Metabolites in cecal contents of vehicle-treated male Kunming mice (negative ion mode)

Cecal contents were collected from male Kunming mice given the vehicle DMSO by oral gavage daily for 28 days. They served as controls in a study of how bisphenol F, a substitute for bisphenol A, affects the gut microbiota and histidine metabolism. Cecal contents mix host-derived material such as bile, dietary residues and products of microbial fermentation, and they were profiled by untargeted liquid chromatography–mass spectrometry with negative ionization.

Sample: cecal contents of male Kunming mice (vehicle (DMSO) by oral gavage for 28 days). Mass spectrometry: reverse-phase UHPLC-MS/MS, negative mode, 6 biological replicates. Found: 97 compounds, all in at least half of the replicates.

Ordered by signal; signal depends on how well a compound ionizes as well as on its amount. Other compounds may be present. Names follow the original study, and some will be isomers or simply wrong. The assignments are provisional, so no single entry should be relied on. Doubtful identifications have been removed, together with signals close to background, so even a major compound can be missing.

- Docosahexaenoic acid
- Arachidonic acid
- Deoxycholic acid
- 9,10-DiHOME
- Cholic acid
- LPC 16:0
- Ketoleucine
- LPC 18:2
- Phenyllactic acid
- Xanthine
- Dihomo-gamma-linolenic acid
- LPE 18:2
- Hypoxanthine
- LPE 18:1
- Pantothenic acid
- LPG 18:1
- Azelaic acid
- FA 22:5
- Docosapentaenoic acid
- Adrenic acid
- LPC 18:1
- Succinic acid
- 2-Hydroxycaproic acid
- Lithocholic acid
- Uridine
- N-Acetylglutamic acid
- LPG 16:0
- LPE 18:0
- FA 20:2
- FA 20:1
- Thymidine
- 13-HOTrE
- Guanosine
- Glutamic acid
- LPE 17:0
- 2'-Deoxyinosine
- 2-Hydroxyvaleric acid
- Glutaric acid
- Hydrocinnamic acid
- LPC 18:0
- 3-Hydroxymyristic acid
- Indoxyl sulfate
- Isobutyrylglycine
- Uric acid
- Genistein
- 2-Hydroxyglutaric acid
- N-Acetylneuraminic acid
- Leu-Pro
- 2-Aminoadipic acid
- Malic acid
- Glyceric acid
- Methylsuccinic acid
- N-Acetylornithine
- Deoxyuridine
- LPI 18:2
- 3-Hydroxyanthranilic acid
- Ribose
- 3-Hydroxyvaleric acid
- Chenodeoxycholic acid
- N-Acetylaspartic acid
- Xanthosine
- N-Acetylphenylalanine
- LPE 20:4
- Acetylglycine
- Glutamine
- Citrulline
- Sucrose
- N-Acetyltyrosine
- 2-Oxoglutaric acid
- Taurine
- 5-Methyluridine
- 4-Acetamidobutanoic acid
- Oxoadipic acid
- LPC 17:0
- Orotic acid
- Glucuronic acid
- Allantoin
- Tryptophan
- Ala-Gln
- Glu-Glu
- 5-Aminopentanoic acid
- Trehalose
- LPC 22:6
- 4-Hydroxyphenylacetic acid
- 2-Hydroxyphenylacetic acid
- Inositol
- 1-Methylguanosine
- Asp-Phe
- Fumaric acid
- N-Acetylhistidine
- Phe-Pro
- Imidazolelactic acid
- Aspartic acid
- CAR 16:0
- Arabitol
- Glycerol 3-phosphate
- Mannose 6-phosphate

Polyunsaturated fatty acids such as docosahexaenoic and arachidonic acid lead the list, followed by bile acids including deoxycholic acid, a secondary bile acid made by gut bacteria. Purine breakdown products (xanthine, hypoxanthine) and lysophospholipids are also prominent. Genistein is a soy isoflavone that most likely comes from the chow.